# Ileal contents of male C57BL/6 mice after eight weeks of 30% alcohol versus water

Male C57BL/6 mice were given 30% alcohol in their drinking water for eight weeks to model alcohol-induced bone loss, while control mice were not. Luminal contents were then scraped from the ileum, the last segment of the small intestine, and profiled by untargeted reverse-phase LC-MS in negative ion mode. The contents mix diet, host secretions and gut bacteria, so the metabolites reflect all three.

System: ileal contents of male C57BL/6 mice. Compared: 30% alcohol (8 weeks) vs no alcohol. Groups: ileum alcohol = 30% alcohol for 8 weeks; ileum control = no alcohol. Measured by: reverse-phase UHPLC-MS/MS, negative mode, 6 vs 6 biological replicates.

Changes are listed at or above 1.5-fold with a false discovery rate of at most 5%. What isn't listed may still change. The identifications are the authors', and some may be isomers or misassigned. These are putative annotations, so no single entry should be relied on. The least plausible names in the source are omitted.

Of 116 compounds tested, 1 was higher and 1 lower in “ileum alcohol” than in “ileum control”.

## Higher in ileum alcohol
Ethyl glucuronide: 20-fold.

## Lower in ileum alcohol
N-Acetylneuraminic acid: 2.9-fold.

Ethyl glucuronide is formed when the body attaches glucuronic acid to ethanol, so its rise in the ileal contents directly reflects alcohol exposure. N-acetylneuraminic acid, the sialic acid that caps mucin glycans and is released by gut bacteria, is lower in the alcohol group.